**Metabolites in spent medium of Leucobacter sp. HA-1 grown with Gordonia sp. HAEJ-1 cell lysate**

Leucobacter sp. HA-1 initiates sulfonamide breakdown in a sludge-derived consortium but grows poorly in pure culture without factors from its partner strains. In this culture, HA-1 was inoculated into 1/10 LB medium supplemented with a filtered cell lysate of Gordonia sp. HAEJ-1 and grown for 5 days at 30 °C. The cell-free supernatant was then analysed by untargeted LC-MS in negative mode.

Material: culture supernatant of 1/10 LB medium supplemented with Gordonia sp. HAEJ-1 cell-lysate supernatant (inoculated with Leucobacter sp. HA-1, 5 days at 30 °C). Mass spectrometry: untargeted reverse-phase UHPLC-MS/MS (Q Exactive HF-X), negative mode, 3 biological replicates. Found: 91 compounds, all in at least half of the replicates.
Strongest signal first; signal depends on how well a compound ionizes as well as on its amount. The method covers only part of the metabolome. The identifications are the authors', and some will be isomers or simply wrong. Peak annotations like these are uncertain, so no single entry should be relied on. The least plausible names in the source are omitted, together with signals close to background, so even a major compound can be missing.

rank,molecule
1,3'-GMP
2,Asp-Pro
3,Succinic acid
4,UMP
5,Glu-Val
6,3'-AMP
7,Malic acid
8,Uric acid
9,Val-Glu
10,N-Acetylglutamic acid
11,Glutamic acid
12,Leu-Thr
13,Val-Gln
14,Pantothenic acid
15,Gluconic acid
16,N-Acetyllysine
17,Thr-Val
18,GMP
19,Ser-Ile
20,Indole-3-acetic acid
21,Tyr-Pro
22,Gln-Tyr
23,Tryptophan
24,gamma-Glu-Leu
25,Citric acid
26,cAMP
27,Trp-Ala
28,Glycerol 3-phosphate
29,Phenyllactic acid
30,Hypoxanthine
31,N6-Acetyllysine
32,3-Methyl-2-oxobutanoic acid
33,His-Pro
34,N2-Acetylornithine
35,Asn-Val
36,Cytidine 3'-monophosphate
37,Aspartic acid
38,2-Isopropylmalic acid
39,N-Acetylleucine
40,Asp-Trp
41,Pro-Gln
42,Ala-Leu
43,Fumaric acid
44,Val-Asn
45,Asparagine
46,dTMP
47,Gly-Val
48,Glutaric acid
49,"Cytidine 2',3'-cyclic phosphate"
50,Cyclo(Pro-Tyr)
51,N-Acetylphenylalanine
52,Asn-Ile
53,Leu-Lys
54,Deoxyguanosine
55,Asp-Met
56,Leu-Ser
57,Asn-Ala
58,Met-Ala
59,Isocitric acid
60,Deoxyinosine
61,UDP
62,dAMP
63,Indolelactic acid
64,Asn-Leu
65,Asn-Met
66,Ser-Met
67,Deoxyuridine
68,UDP-N-acetylglucosamine
69,2-Hydroxyglutaric acid
70,Ser-Trp
71,Ala-Thr
72,Gln-Phe
73,Leu-Leu
74,Tyr-Asn
75,Thr-Ile
76,His-Lys
77,Phe-Gly
78,Glu-Pro
79,Ala-Trp
80,Thr-Leu
81,Asn-Pro
82,Phe-Lys
83,Val-Trp
84,Ser-Lys
85,Asn-Phe
86,Tyr-Gly
87,Asn-Gly
88,Trp-Ser
89,GDP
90,Thr-Trp
91,Ile-Phe

RNA-derived nucleotides (3'-GMP, 3'-AMP, UMP) and short peptides remain among the strongest signals, together with succinate and malate. These likely derive largely from the added lysate and the LB base rather than from HA-1 itself.